# Small molecules in plasma of female C57BL/6 mice on a normal diet, positive-mode LC-MS

This profile covers blood plasma from adult female C57BL/6 mice given a standard diet for six weeks, the control group of an adenine-induced chronic kidney disease study. Methanol extracts were analysed by untargeted reverse-phase LC-MS in positive ion mode, with identities matched against a spectral library.

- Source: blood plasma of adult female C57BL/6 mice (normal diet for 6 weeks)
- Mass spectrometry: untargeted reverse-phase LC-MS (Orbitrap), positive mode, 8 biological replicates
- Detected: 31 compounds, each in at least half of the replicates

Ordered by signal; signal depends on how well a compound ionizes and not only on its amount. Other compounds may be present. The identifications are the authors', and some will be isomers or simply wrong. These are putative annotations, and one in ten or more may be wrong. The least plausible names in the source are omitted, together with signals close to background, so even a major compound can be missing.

Isoleucine; Phenylalanine; Valine; Creatine; Tyrosine; CAR 16:0; Glutamine; Nicotinamide; Corticosterone; Creatinine; S1P; Trimethylamine N-oxide; Pyroglutamic acid; Indolelactic acid; Pipecolic acid; Histidine; Arginine; Uric acid; Hypoxanthine; Urocanic acid; Asparagine; Linoleic acid; Hydrocinnamic acid; 3-(3-Hydroxyphenyl)propanoic acid.
Kynurenic acid; Indole-3-acetic acid; Uridine; Sphinganine; Uracil; 3-Methyl-2-oxovaleric acid; Xanthine.

Branched-chain and aromatic amino acids, together with creatine, give the strongest signals, and palmitoylcarnitine and corticosterone, the main glucocorticoid of mice, also rank high. Positive-mode signal depends on ionization efficiency, so compounds that ionize readily, such as acylcarnitines, can appear higher than their concentrations alone would suggest.